Title: Metabolites of tea (Camellia sinensis) leaves carrying an empty pBI121 vector, negative-mode LC-MS

The third and fourth leaves of tea plants were transiently transformed with the empty pBI121 binary vector, the control for a study that overexpressed CsCHS1. CsCHS1 encodes a chalcone synthase, which catalyses the first committed step of flavonoid biosynthesis and has been linked to resistance to the leaf pathogen Didymella segeticola. Leaf extracts in cold methanol were profiled by untargeted reversed-phase LC-MS in negative ion mode.

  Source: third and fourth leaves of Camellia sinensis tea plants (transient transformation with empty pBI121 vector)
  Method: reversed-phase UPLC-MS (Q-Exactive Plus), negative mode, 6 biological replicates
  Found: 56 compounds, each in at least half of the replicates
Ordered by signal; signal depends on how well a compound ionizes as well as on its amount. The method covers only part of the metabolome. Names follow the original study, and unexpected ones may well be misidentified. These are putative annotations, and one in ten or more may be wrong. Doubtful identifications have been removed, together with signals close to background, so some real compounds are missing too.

  Epigallocatechin gallate
  Palmitic acid
  3-O-p-Coumaroylquinic acid
  Quinic acid
  Epicatechin
  alpha-Linolenic acid
  Sucrose
  Methyl gallate
  PG 16:0_18:3
  Theanine
  Myricetin 3-glucoside
  Linoleic acid
  Hyperoside
  Tryptophan
  Glutamic acid
  Shikimic acid
  Phenylalanine
  Succinic acid
  Tyrosine
  Epitheaflagallin 3-O-gallate
  Theaflavin 3,3'-digallate
  Threonic acid
  Rutin
  Procyanidin B2
  Oxalic acid
  1-O-Galloylglucose
  Malic acid
  Kaempferol
  Caffeic acid
  Alanine
  Phosphate
  13-HOTrE
  Sulfoquinovosyl diglyceride
  Serine
  Isoquercitrin
  1-Caffeoyl-beta-D-glucose
  PG 16:0_16:1
  PA 16:0_18:2
  4-Hydroxybenzoic acid
  Glucose 6-phosphate
  9-HODE
  Afzelechin
  1-O-p-Coumaroyl-beta-D-glucose
  Theaflavin
  PE 16:0_18:3
  UDP-glucose
  3-Phosphoglyceric acid
  Naringenin
  Chlorogenic acid
  LPC 16:0
  PE 18:2_18:2
  Naringenin chalcone
  21beta-Angeloyl-22alpha-O-2-methylbutyryltheasapogenol E
  Fructose 1,6-bisphosphate
  2,3,6-Tri-O-galloyl-beta-D-glucose
  UDP-glucuronic acid

Galloylated and non-galloylated catechins, palmitic acid, coumaroylquinic and quinic acids, and flavonol glycosides of myricetin and quercetin are among the most abundant signals, alongside theanine, the amino acid characteristic of tea. Theaflavins and related benzotropolone pigments are usually linked to oxidation of catechins, so some may have formed during tissue disruption. Chloroplast lipids such as phosphatidylglycerol and sulfoquinovosyl diglyceride are also detected.